**Asp-Val**

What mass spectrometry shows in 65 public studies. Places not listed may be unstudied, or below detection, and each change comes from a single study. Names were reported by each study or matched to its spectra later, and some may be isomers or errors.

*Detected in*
- feces (Homo sapiens): 11 studies
- feces (Mus musculus): 3 studies
- rumen fluid (Bos taurus): 2 studies
- cecal contents (Gallus gallus): 2 studies
- cecal contents (Mus musculus): 2 studies
- colon contents (Mus musculus): 2 studies
- whole body (Anopheles coluzzii with Plasmodium falciparum): 1 study
- whole plant (Arabidopsis thaliana): 1 study
- polyp (Aurelia coerulea): 1 study
- polyp (Aurelia coerulea with Bacillus paramycoides): 1 study
- fruiting body (Auricularia heimuer): 1 study
- feces (Bos taurus): 1 study
- skeletal muscle (Capra hircus): 1 study
- rumen fluid (Capra hircus): 1 study
- seed (Chenopodium album): 1 study
- seed (Chenopodium formosanum): 1 study
- seed (Chenopodium quinoa): 1 study
- hindgut (Cyprinus carpio): 1 study
- hindgut (Cyprinus carpio with Aeromonas hydrophila): 1 study
- mycelium (Fusarium oxysporum): 1 study
- seminal plasma (Gallus gallus): 1 study
- cecum (Gallus gallus): 1 study
- jejunal contents (Gallus gallus): 1 study
- liver (Gallus gallus): 1 study
- cultured cells (Hannaella zeae): 1 study
- bronchoalveolar lavage fluid (Homo sapiens): 1 study
- diabetic foot ulcer (Homo sapiens with Staphylococcus aureus): 1 study
- colon (Homo sapiens): 1 study
- saliva (Homo sapiens): 1 study
- A2780/DDP cells (Homo sapiens): 1 study
- feces (Manis javanica with Manis pentadactyla): 1 study
- blood serum (Mus musculus): 1 study
- feces (Mus musculus with Saccharomyces boulardii): 1 study
- intestine (Mus musculus): 1 study
- subcutaneous adipose tissue (Mus musculus): 1 study
- leaf (Nicotiana tabacum): 1 study
- cultured cells (Nostoc sp.): 1 study
- rumen contents (Ovis aries): 1 study
- esophagus (Rattus norvegicus): 1 study
- intestinal contents (Siniperca chuatsi): 1 study
- fruit (Solanum lycopersicum): 1 study
- cultured cells (Streptomyces coelicolor): 1 study
- cervix (Sus scrofa): 1 study
- mycelium (Verticillium dahliae): 1 study
- cane (Vitis vinifera): 1 study
- soil (microbial community with Glycine max): 1 study

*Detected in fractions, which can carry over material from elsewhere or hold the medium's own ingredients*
- cultured cells, culture medium (Saccharomyces cerevisiae): 2 studies
- cultured cells, extracellular vesicles (Bacillus subtilis): 1 study
- cultured cells, culture medium (Enterococcus faecium): 1 study
- leaf, nanovesicles (Eruca vesicaria subsp. sativa): 1 study
- cultured cells, culture medium (Limosilactobacillus fermentum): 1 study
- cultured cells, culture medium (Rhizopus microsporus): 1 study
- cultured cells, culture medium (Saccharomyces cerevisiae with Weissella confusa): 1 study
- cultured cells, culture medium (Weissella confusa): 1 study
- synthetic bacterial community culture, culture medium (microbial community): 1 study

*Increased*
- liver of 90-week-old Rhode Island Red hens; mild to moderate hepatic steatosis vs healthy liver: 2.3x (n=7)

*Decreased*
- cisplatin-resistant human A2780/DDP ovarian cancer cells; cisplatin (10 µM, 24 h) vs control: 3.6x (n=3)